**DGMG 18:1**

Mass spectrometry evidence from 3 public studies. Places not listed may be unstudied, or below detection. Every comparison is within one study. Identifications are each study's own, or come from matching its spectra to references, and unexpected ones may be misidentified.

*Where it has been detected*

  root (Cucurbita pepo) — 1 study
  leaf (Ginkgo biloba) — 1 study
  root (Nicotiana tabacum) — 1 study

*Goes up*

  hydrogen-rich water vs water, both with 200 mM NaCl (1 day) [roots of Cucurbita pepo cv. Xinhu 105 seedlings]: 1.7-fold (n=3)

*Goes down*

  hydrogen-rich water vs water (1 day) [roots of Cucurbita pepo cv. Xinhu 105 seedlings]: 1.7-fold (n=3)